## PE 17:0_22:6

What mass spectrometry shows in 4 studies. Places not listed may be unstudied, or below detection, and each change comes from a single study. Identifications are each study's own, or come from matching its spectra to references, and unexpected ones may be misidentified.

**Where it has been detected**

- heart (Mus musculus) — 1 study
- liver (Mus musculus) — 1 study
- kidney (Mus musculus) — 1 study

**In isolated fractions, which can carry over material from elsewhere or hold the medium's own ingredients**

- brain, synaptic junctions (Mus musculus) — 1 study

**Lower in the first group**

- kidneys of male C57BL/6J mice; ischemia-reperfusion injury (45 days) vs uninjured, aged mice: 2-fold (n=3)
- kidneys of male C57BL/6J mice; aged (12 months) vs young (8 weeks), both after ischemia-reperfusion injury: 1.7-fold (n=3)